Kojibiose

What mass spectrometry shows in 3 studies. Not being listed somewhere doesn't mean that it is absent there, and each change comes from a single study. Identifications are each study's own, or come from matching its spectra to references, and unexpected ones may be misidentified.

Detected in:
• whole body (Drosophila melanogaster)  1 study
• blood serum (Mus musculus)  1 study
• liver (Mus musculus)  1 study

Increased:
• refed with glucose (1 h) vs fasted, on control diet — bodies (thorax and abdomen) of adult male Drosophila melanogaster (w1118CS) — 2.1× (n=5)

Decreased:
• high sugar diet (7 days) vs control diet, both refed with glucose — bodies (thorax and abdomen) of adult male Drosophila melanogaster (w1118CS) — 2× (n=5)